## 15-HETrE

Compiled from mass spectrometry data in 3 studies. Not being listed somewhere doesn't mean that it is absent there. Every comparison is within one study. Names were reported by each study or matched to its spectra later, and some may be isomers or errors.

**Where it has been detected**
- nasal mucus (Homo sapiens) [1 study]
- blood serum (Mus musculus) [1 study]
- bronchoalveolar lavage fluid (Mus musculus) [1 study]
- bronchoalveolar lavage fluid (Mus musculus with Influenza A virus) [1 study]

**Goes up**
- influenza X31 infection (day 3) vs mock, in bronchoalveolar lavage fluid of C57BL/6 mice: 2.6-fold (n=10)
- influenza X31 infection (day 7) vs mock, in bronchoalveolar lavage fluid of C57BL/6 mice: 2.6-fold (n=10)
- influenza PR8 infection, 200 PFU (day 3) vs mock, in bronchoalveolar lavage fluid of C57BL/6 mice: 3.2-fold (n=10)
- influenza PR8 infection, 200 PFU (day 7) vs mock, in bronchoalveolar lavage fluid of C57BL/6 mice: 2.5-fold (n=10)
- influenza PR8 infection (19 days) vs mock (PBS, 19 days), in bronchoalveolar lavage fluid of C57BL/6 mice: 2.5-fold (n=4)
- influenza PR8 infection (6 days) vs mock (PBS, 19 days), in bronchoalveolar lavage fluid of C57BL/6 mice: 7.8-fold (n=4)
- influenza PR8 infection (9 days) vs mock (PBS, 19 days), in bronchoalveolar lavage fluid of C57BL/6 mice: 9.2-fold (n=4)
- influenza PR8 infection (11 days) vs mock (PBS, 19 days), in bronchoalveolar lavage fluid of C57BL/6 mice: 4.7-fold (n=4)
- influenza PR8 infection (13 days) vs mock (PBS, 19 days), in bronchoalveolar lavage fluid of C57BL/6 mice: 2.8-fold (n=3)
- influenza PR8 infection (day 3) vs PBS mock, in bronchoalveolar lavage fluid of C57BL/6 mice: 1.8-fold (n=5)
- influenza PR8 infection (day 6) vs PBS mock, in bronchoalveolar lavage fluid of C57BL/6 mice: 6.4-fold (n=5)
- influenza PR8 infection (day 9) vs PBS mock, in bronchoalveolar lavage fluid of C57BL/6 mice: 6.2-fold (n=5)
- influenza X31 day 5 vs mock (PBS, day 13), in bronchoalveolar lavage fluid of C57BL/6 mice: 3.5-fold (n=4)
- influenza X31 day 7 vs mock (PBS, day 13), in bronchoalveolar lavage fluid of C57BL/6 mice: 5.8-fold (n=4)
- influenza X31 day 10 vs mock (PBS, day 13), in bronchoalveolar lavage fluid of C57BL/6 mice: 4.5-fold (n=4)
- influenza X31 day 13 vs mock (PBS), both at day 13, in bronchoalveolar lavage fluid of C57BL/6 mice: 4.7-fold (n=4); this study has 3 more such comparisons